Title: Tomato fruit of the rin mutant versus wild-type Ailsa Craig at 54 days after anthesis

The ripening inhibitor (rin) mutation alters a MADS-box transcription factor and blocks the ethylene burst, softening and colour change of ripening tomato fruit. rin fruit in the Ailsa Craig background were compared with wild-type fruit of the same age. By this age wild-type fruit have passed the breaker stage and are ripening, while rin fruit stay unripe. Polar extracts were profiled by reversed-phase LC-MS/MS in negative ion mode.

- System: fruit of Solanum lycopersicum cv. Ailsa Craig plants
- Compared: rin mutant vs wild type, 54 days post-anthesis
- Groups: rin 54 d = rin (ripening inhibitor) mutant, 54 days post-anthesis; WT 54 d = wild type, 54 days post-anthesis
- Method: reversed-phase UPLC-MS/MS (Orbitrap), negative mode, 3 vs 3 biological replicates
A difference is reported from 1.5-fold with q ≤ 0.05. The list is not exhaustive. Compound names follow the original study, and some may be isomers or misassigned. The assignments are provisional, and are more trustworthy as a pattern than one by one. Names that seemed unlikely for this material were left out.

Of 24 compounds tested, none was higher and 1 lower in “rin 54 d” than in “WT 54 d”.

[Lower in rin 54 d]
compound,fold change,q
Glutamic acid,4.2x,0.04

Free glutamate is well known to build up in tomato as the fruit ripens. Its lower level in rin fruit fits the blocked ripening programme: young rin and nor fruit resemble 54-day rin fruit here. The contrast therefore reflects ripe versus unripe fruit as much as any direct effect of the gene.